# Metabolites detected in serum of healthy control rats (positive-mode LC-MS)

Blood from the abdominal aorta of untreated rats was left to clot, and the serum was extracted with cold methanol and profiled by untargeted reverse-phase liquid chromatography–mass spectrometry in positive ion mode. These animals served as the healthy reference group in a study of an experimental model of chronic obstructive pulmonary disease (COPD).

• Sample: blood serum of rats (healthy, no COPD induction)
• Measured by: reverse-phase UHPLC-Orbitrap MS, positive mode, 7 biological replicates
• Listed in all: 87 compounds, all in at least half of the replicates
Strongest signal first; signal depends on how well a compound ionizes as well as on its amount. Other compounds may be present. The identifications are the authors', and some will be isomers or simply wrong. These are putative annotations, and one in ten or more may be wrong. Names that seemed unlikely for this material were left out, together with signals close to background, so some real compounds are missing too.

• PC 34:2
• LPC 16:0
• LPC 18:0
• PC 18:0_20:4
• LPC 18:2
• LPC 20:4
• LPC 18:1
• LPC 22:6
• LPC 17:0
• PC 18:0_18:2
• Tryptophan
• CAR 2:0
• Isoleucine
• LPC 16:1
• Phenylalanine
• LPC 20:3
• Carnitine
• Creatine
• LPC 15:0
• LPC 22:5
• LPC 20:1
• LPC 18:3
• Tyrosine
• Betaine
• LPC P-18:0
• Valine
• LPC 20:0
• Proline
• LPC 20:5
• Methionine
• CAR 16:0
• Glycerophosphocholine
• S1P
• LPC P-16:0
• LPC 22:4
• CAR 4:0
• CAR 3:0
• PE O-18:1/20:4
• Pro-Ile
• LPE P-16:0
• Sphingosine
• Sphinganine 1-phosphate
• Lysine
• 2-Methylbutyrylcarnitine
• LPE P-18:0
• gamma-Glu-Leu
• LPE 18:1
• CAR 5:0
• CAR 14:0
• Creatinine
• Spermidine
• N1-Methyl-4-pyridone-3-carboxamide
• LPE 22:6
• Threonine
• Kynurenine
• gamma-Glu-Phe
• Citrulline
• N6,N6,N6-Trimethyllysine
• 5'-Methylthioadenosine
• CAR 4:0;OH
• Hippuric acid
• Indole-3-propionic acid
• Ornithine
• gamma-Glu-Tyr
• Histidine
• Trimethylamine N-oxide
• Taurocholic acid
• Pro-Hyp
• CAR 12:0
• 5-Aminovaleric acid betaine
• Nicotinamide
• LPE O-16:0
• Cystine
• CAR 6:0
• Taurochenodeoxycholic acid
• Anserine
• CAR 8:0
• 4-Hydroxyproline
• CAR 10:0
• Indoleacrylic acid
• Ala-Ile
• Equol
• 1-Methylnicotinamide
• Xanthine
• 5-Hydroxyindoleacetic acid
• Picolinic acid
• 4-Acetamidobutanoic acid

Phosphatidylcholines and lysophosphatidylcholines give the strongest signals, as expected in positive-mode electrospray of serum, where choline lipids ionize very efficiently. Below them come essential amino acids, acetylcarnitine and free carnitine, creatine and betaine. Compounds derived from diet or gut bacteria, such as hippuric acid, indole-3-propionic acid, equol and trimethylamine N-oxide, are also detected.